== Small molecules in serum of control Sprague-Dawley rats, positive-mode LC-MS ==

Serum was taken from untreated Sprague-Dawley rats that served as normal controls in a study of forced-swimming fatigue. Blood was drawn from the abdominal aorta and left to clot before the serum was separated, then profiled by untargeted reversed-phase LC-MS/MS in positive ion mode.

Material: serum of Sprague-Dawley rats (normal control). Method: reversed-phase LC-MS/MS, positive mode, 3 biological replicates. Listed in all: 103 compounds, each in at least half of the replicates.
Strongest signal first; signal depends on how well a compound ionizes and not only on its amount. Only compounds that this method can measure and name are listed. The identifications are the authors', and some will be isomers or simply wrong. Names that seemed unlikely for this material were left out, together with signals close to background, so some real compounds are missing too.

rank,molecule
1,LPC 16:0
2,LPC 20:4
3,LPC 18:2
4,LPC 18:1
5,Tyrosine
6,Choline
7,Betaine
8,CAR 2:0
9,Methionine
10,LPC 17:0
11,Creatine
12,LPC 16:1
13,LPC 15:0
14,S1P
15,LPC O-16:0
16,LPE 16:0
17,CAR 16:0
18,LPE 18:0
19,Carnitine
20,LPC 20:2
21,Lysine
22,LPC O-18:1
23,Corticosterone
24,CAR 18:1
25,LPC 20:1
26,LPC 20:3
27,Kynurenine
28,CAR 3:0
29,CAR 18:2
30,Fructoselysine
31,PC 16:0_18:1
32,Phenylacetylglycine
33,Pantothenic acid
34,LPC 22:6
35,LPC P-16:0
36,Trimethylamine N-oxide
37,Glycerophosphocholine
38,Arginine
39,Xanthosine
40,Creatinine
41,CAR 4:0
42,Ornithine
43,CAR 14:0
44,Indole-3-propionic acid
45,Taurine
46,Glycocholic acid
47,Nicotinamide
48,LPC 22:4
49,CAR 18:0
50,Spermidine
51,LPE 22:6
52,LPC 18:3
53,Sphinganine
54,Glu-Phe
55,Linoleamide
56,LPC 22:5
57,CAR 20:4
58,3-Hydroxyisovalerylcarnitine
59,LPC 20:5
60,Retinol
61,Glu-Val
62,Palmitoylethanolamide
63,Histidine
64,"12,13-DiHOME"
65,Cytidine
66,5'-Methylthioadenosine
67,CAR 4:0;OH
68,Hyodeoxycholic acid
69,gamma-Glu-Tyr
70,Deoxycholic acid
71,CAR 6:0
72,Taurocholic acid
73,LPE 18:2
74,Sphingosine
75,CAR 12:0
76,Butyrylglycine
77,beta-Muricholic acid
78,CAR 10:1
79,Taurodeoxycholic acid
80,Deoxycarnitine
81,Ureidopropionic acid
82,Pro-Hyp
83,Trigonelline
84,CAR 8:0
85,N2-Acetylornithine
86,Adenosine
87,CAR 10:0
88,Indolelactic acid
89,CAR 12:1
90,N-Acetyltryptophan
91,N-Acetylphenylalanine
92,4-Guanidinobutanoic acid
93,N-Acetylleucine
94,Biliverdin
95,Leu-Phe
96,Indole-3-acetic acid
97,N-Lactoylleucine
98,Biotin
99,Leu-Leu
100,Tiglylcarnitine
101,Leu-Val
102,Val-Leu
103,gamma-Glu-Met

Lysophosphatidylcholines, led by LPC 16:0, dominate the signal, followed by amino acids, choline, betaine and a series of acylcarnitines. Corticosterone, the main glucocorticoid in rodents, is detected. Fructoselysine is an Amadori product of glucose and lysine that can come from heat-processed diet.